Title: Polar metabolites in feces of PBS-gavaged control mice (HILIC, positive ion mode)

Feces were collected from control mice given phosphate-buffered saline by oral gavage, in a study of a gut fungus linked to fatty liver. Extracts were analysed by hydrophilic interaction chromatography with mass spectrometry in positive ion mode. This mode favours amines, amino acids, nucleobases, acylcarnitines and choline-containing lipids.

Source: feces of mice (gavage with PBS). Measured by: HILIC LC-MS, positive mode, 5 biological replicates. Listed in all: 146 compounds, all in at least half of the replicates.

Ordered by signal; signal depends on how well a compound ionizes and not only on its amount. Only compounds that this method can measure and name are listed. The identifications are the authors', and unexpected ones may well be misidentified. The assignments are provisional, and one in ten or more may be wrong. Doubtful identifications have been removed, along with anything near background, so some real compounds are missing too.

1. Hypoxanthine
2. Creatinine
3. LPC 18:0
4. Isoleucine
5. Proline
6. LPC 16:0
7. Leu-Val
8. Phenylalanine
9. Valine
10. Leu-Ile
11. Sphingosine
12. CAR 18:1
13. CAR 16:0
14. 5-Aminopentanoic acid
15. Citrulline
16. Lysine
17. Carnitine
18. Methionine
19. PC 18:1_18:1
20. Cytosine
21. Adenine
22. 1-Methylguanine
23. Glutamic acid
24. CAR 18:0
25. Creatine
26. Alanine
27. CAR 18:2
28. Arginine
29. LPE 18:0
30. LPC 18:1
31. CAR 16:1
32. CAR 14:0
33. Taurine
34. Pro-Ile
35. Adenosine
36. Guanine
37. SPB 18:0;O2
38. Inosine
39. Phe-Pro
40. Threonine
41. Tyrosine
42. N6,N6,N6-Trimethyllysine
43. N-Acetylarginine
44. Nicotinic acid
45. Phe-Val
46. Tryptophan
47. Pro-Val
48. Leu-Met
49. Guanosine
50. Riboflavin
51. Deoxyinosine
52. Ornithine
53. PC 16:0_20:4
54. Deoxyadenosine
55. LPC 20:4
56. N-Acetylglucosamine
57. Guanidoacetic acid
58. Gly-Leu
59. Leu-His
60. Ala-Leu
61. Urocanic acid
62. 1-Methylguanosine
63. Kynurenic acid
64. LPE 18:1
65. Leu-Gln
66. Phe-Ile
67. Trigonelline
68. Thiamine
69. Lys-Ala
70. Serine
71. 2-Piperidone
72. Histidine
73. Betaine
74. Pipecolic acid
75. N-Acetylputrescine
76. Xanthine
77. 1-Methylnicotinamide
78. Stearoyl ethanolamide
79. 2-Aminobutyric acid
80. 4-Guanidinobutanoic acid
81. LPC 14:0
82. Cytidine
83. Aspartic acid
84. 3-Methylhistidine
85. SM 34:1;O2
86. N-Acetylcadaverine
87. Lys-Leu
88. Leu-Glu
89. Leu-Ala
90. Leu-Trp
91. GABA
92. Phe-Ala
93. 1-Methylhistamine
94. Arg-Leu
95. LPC 16:1
96. NAE 18:1
97. Maltose
98. Glycerophosphocholine
99. Methionine sulfoxide
100. Leu-Lys
101. N6-Acetyllysine
102. Deoxyguanosine
103. CAR 2:0
104. CAR 12:0
105. Arg-Ala
106. Xanthurenic acid
107. Urobilin
108. N-Carbamoylputrescine
109. Glutamine
110. PC 18:0_20:4
111. Asn-Trp
112. N1-Acetylspermidine
113. Pro-Gly
114. Leu-Asp
115. Lys-Ile
116. MG 16:0
117. Ala-Pro
118. Arg-Val
119. Dimethylglycine
120. Phe-Gly
121. Uridine
122. 1-Methylinosine
123. 3-Ureidopropionic acid
124. Asn-Val
125. Tauro-gamma-muricholic acid
126. Lys-Val
127. PC O-16:0/20:4
128. Trimethylamine N-oxide
129. Arg-Thr
130. Phosphocholine
131. Phenylacetylglycine
132. Pro-Hyp
133. LPE 18:2
134. 4-Hydroxyproline
135. Ala-Thr
136. Histamine
137. CAR 4:0;OH
138. Met-Pro
139. Arg-Asn
140. Arg-Ser
141. Arg-Phe
142. 3-Hydroxyisovalerylcarnitine
143. Arg-His
144. Asn-Ala
145. Stercobilinogen
146. Arg-Asp

Hypoxanthine leads the list, followed by creatinine, lysophosphatidylcholines and free amino acids. Acylcarnitines, microbial amines such as 5-aminopentanoic acid and many dipeptides are also detected, reflecting digestion and bacterial metabolism in the gut.